alpha-Humulene

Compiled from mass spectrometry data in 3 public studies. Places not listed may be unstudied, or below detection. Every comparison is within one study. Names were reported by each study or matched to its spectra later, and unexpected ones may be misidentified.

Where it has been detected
- needle (Pinus nigra)	1 study
- berry (Vitis vinifera)	1 study

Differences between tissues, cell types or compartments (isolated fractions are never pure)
- roots vs aboveground parts — Pogostemon cablin — 2x higher (n=3)